PC O-38:3

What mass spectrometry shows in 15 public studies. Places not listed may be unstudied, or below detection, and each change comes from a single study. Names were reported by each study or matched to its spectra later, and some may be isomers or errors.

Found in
* blood serum (Homo sapiens)  3 studies
* blood plasma (Homo sapiens)  3 studies
* colorectal tumor (Homo sapiens)  1 study
* neuroblastoma PDX-derived organoid cells (Homo sapiens)  1 study
* corpus callosum (Homo sapiens)  1 study
* monocyte-derived macrophages (Homo sapiens with Mycobacterium tuberculosis)  1 study
* blood plasma (Macaca fascicularis with Plasmodium knowlesi)  1 study
* bone marrow plasma (Macaca fascicularis with Plasmodium knowlesi)  1 study
* blood plasma (Macaca mulatta with Plasmodium knowlesi)  1 study
* gastrocnemius muscle (Mus musculus)  1 study
* testis (Mus musculus)  1 study
* blood plasma (Rattus norvegicus)  1 study

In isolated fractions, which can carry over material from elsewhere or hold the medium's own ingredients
* bone marrow, blood plasma (Macaca mulatta with Plasmodium knowlesi)  1 study